Title: Metabolites in the culture supernatant of wild-type Aspergillus fumigatus B-5233 (negative ion mode)

Aspergillus fumigatus is an airborne mould and the main cause of invasive aspergillosis. Its secreted secondary metabolite gliotoxin suppresses host immune cells. The wild-type strain B-5233 was grown for 24 hours, and the cell-free culture supernatant was profiled by untargeted liquid chromatography–mass spectrometry in negative ion mode. The supernatant holds both unconsumed medium components and compounds that the fungus released.

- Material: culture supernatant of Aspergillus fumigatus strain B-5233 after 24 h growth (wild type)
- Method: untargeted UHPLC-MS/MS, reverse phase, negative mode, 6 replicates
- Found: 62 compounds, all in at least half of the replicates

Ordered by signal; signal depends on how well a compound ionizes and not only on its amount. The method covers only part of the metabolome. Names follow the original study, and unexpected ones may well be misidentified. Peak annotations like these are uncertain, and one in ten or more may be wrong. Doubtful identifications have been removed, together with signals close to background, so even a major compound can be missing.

- Mevalonic acid
- Malic acid
- Citric acid
- Xanthine
- Glutamine
- 2-Hydroxyglutaric acid
- N-Acetylglutamic acid
- 4-Hydroxybenzoic acid
- Uric acid
- Glucose
- Histidine
- Aspartic acid
- 3-Methyl-2-oxobutanoic acid
- 2-Hydroxyisocaproic acid
- Phenylpyruvic acid
- UDP-N-acetylglucosamine
- Thymidine
- Threonine
- 4-Hydroxyphenyllactic acid
- 3-Hydroxy-3-methylglutaric acid
- UMP
- 2-Aminoadipic acid
- IMP
- Trehalose
- CMP
- Gluconic acid
- UDP-galactose
- Isocitric acid
- FMN
- Inosine
- 2-Isopropylmalic acid
- O-Acetylhomoserine
- GMP
- Lysine
- ADP
- Deoxyuridine
- Pseudouridine
- Glyceric acid
- Orotic acid
- 4-Hydroxyphenylpyruvic acid
- Ergothioneine
- Glycerol 3-phosphate
- Deoxycytidine
- Deoxyguanosine
- Allantoin
- 2-Hydroxybutyric acid
- FAD
- Glutathione
- Guanosine
- Fructose 6-phosphate
- Arabinose
- 2-Oxoglutaric acid
- 2'-Deoxyinosine
- dAMP
- dCMP
- Xanthosine
- Phe-Pro
- N-Acetylglucosamine
- S-Adenosylhomocysteine
- NADP+
- Myristic acid
- 6-Phosphogluconic acid

Organic acids lead the list, including mevalonic, malic, citric and 2-hydroxyglutaric acids. Purine bases and their breakdown products (xanthine, uric acid, allantoin) appear alongside them. Many nucleotides and sugar nucleotides such as UDP-N-acetylglucosamine are also detected; these may come from hyphal leakage or lysis as well as secretion.